== Carnitine precursor gamma-butyrobetaine ==

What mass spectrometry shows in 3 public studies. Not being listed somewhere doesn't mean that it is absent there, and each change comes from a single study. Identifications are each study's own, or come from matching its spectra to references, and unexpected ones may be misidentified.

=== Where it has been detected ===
diabetic foot ulcer (Homo sapiens with Staphylococcus aureus) — 1 study
blood serum (Mus musculus) — 1 study
ileal contents (Sus scrofa) — 1 study